Title: CL 72:5

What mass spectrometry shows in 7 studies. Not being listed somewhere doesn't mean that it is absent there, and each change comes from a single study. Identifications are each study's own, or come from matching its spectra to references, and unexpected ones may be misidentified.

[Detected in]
heart left ventricle (Homo sapiens)  1 study
colorectal tumor (Homo sapiens)  1 study
skin fibroblasts (Homo sapiens)  1 study
esophageal squamous cell carcinoma cells (Homo sapiens)  1 study
C2C12 cells (Mus musculus)  1 study
heart (Mus musculus)  1 study
brown adipose tissue (Mus musculus)  1 study
RAW264.7 cells (Mus musculus)  1 study

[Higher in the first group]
brown adipocyte-like differentiation (96 h) vs undifferentiated, wild type [mouse C2C12 cells]: 2.9x (n=3)

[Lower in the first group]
Taz knockout vs wild type, both on control chow [heart of mice]: 2.2x (n=6)